# Phospholipid species in whole young adult Caenorhabditis elegans, negative-ion lipidomics

Young adult nematodes were washed off their culture plates, quenched in cold methanol and extracted with methyl-tert-butyl ether. The extracts were separated by reversed-phase UPLC and analysed on a high-resolution time-of-flight mass spectrometer in negative ion mode. Lipid identities were assigned by combining in silico fragmentation of MS/MS spectra with lipid-class classifiers. Laboratory C. elegans feed on E. coli, and much of their fatty acid composition reflects both this bacterial diet and the worm's own desaturases.

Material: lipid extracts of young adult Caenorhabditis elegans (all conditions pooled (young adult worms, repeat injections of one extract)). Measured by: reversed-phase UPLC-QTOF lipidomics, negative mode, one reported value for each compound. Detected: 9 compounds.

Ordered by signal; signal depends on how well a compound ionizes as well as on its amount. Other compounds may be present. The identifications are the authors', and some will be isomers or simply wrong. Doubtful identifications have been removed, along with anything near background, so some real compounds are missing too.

PC 18:1_18:2; PC 18:1_18:1; PE 18:1_18:1; PC 16:0_18:2; PC 16:0_18:1; PE 17:1_18:1; PE 16:0_18:1; PE 16:0_17:1; PC 18:0_18:1.

Phosphatidylcholines and phosphatidylethanolamines carrying 18:1 chains lead the list. The 17:1 chains most likely correspond to the cyclopropane C17 fatty acid that worms take up from their E. coli food, which is isobaric with a monounsaturated 17-carbon chain. Only a small set of annotated species is listed, so this is not a full survey of the worm lipidome.